## Metabolite changes in mouse B16 melanoma cells treated with DFMO

Mouse B16 melanoma cells were cultured with or without DFMO (eflornithine), which irreversibly inhibits ornithine decarboxylase, the first enzyme of polyamine synthesis. This enzyme converts ornithine to putrescine, which is then built up into spermidine and spermine. Cell extracts were surveyed by untargeted reverse-phase LC-MS/MS in positive ion mode. The work sits within a study of how tumour-derived polyamines shape regulatory T cell function.

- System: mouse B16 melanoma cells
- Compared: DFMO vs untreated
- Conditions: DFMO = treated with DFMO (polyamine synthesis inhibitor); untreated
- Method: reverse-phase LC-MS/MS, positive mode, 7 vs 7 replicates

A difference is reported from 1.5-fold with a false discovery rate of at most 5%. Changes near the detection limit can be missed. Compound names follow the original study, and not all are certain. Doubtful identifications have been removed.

Of 64 compounds tested, 14 were higher and 12 lower in “DFMO” than in “untreated”.

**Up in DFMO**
compound	factor	consistent replicates	q
1-Methylguanosine	6.8-fold	7/7	1e-11
Deoxycytidine	4.6-fold	7/7	0.0004
Deoxyguanosine	3.8-fold	7/7	0.005
Methionine	3-fold	7/7	5e-05
Choline	2.9-fold	7/7	8e-06
Riboflavin	2.6-fold	7/7	5e-08
Glycerophosphocholine	2-fold	7/7	1e-07
1-Methylnicotinamide	2-fold	7/7	4e-07
Glutathione	1.9-fold	7/7	6e-07
Tryptophan	1.9-fold	7/7	8e-06
Isoleucine	1.8-fold	7/7	0.0002
DOPA	1.7-fold	7/7	0.002
Dimethylarginine	1.6-fold	7/7	5e-05
CDP-choline	1.5-fold	7/7	0.0004

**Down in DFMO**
metabolite	factor	consistent replicates	q
Spermidine	370-fold	7/7	1e-13
Ophthalmic acid	4.9-fold	7/7	8e-13
Spermine	4.4-fold	7/7	4e-08
AICAR	4.2-fold	7/7	3e-05
GMP	3.3-fold	7/7	2e-06
dTMP	2.8-fold	7/7	6e-09
gamma-Glu-Leu	2.1-fold	7/7	3e-08
gamma-Glu-Cys	2-fold	7/7	2e-06
Sphingosine	1.8-fold	6/7	0.05
5'-Methylthioadenosine	1.8-fold	7/7	0.0009
ADP	1.6-fold	7/7	8e-06
Betaine	1.5-fold	7/7	0.0003

Spermidine falls by more than two orders of magnitude under DFMO. Spermine and 5'-methylthioadenosine, a by-product of spermidine and spermine synthesis, also decrease, so the polyamine pathway is clearly suppressed. The rises in deoxynucleosides and in several amino acids come from an untargeted survey and may partly reflect slower growth of polyamine-starved cells rather than direct effects of the drug.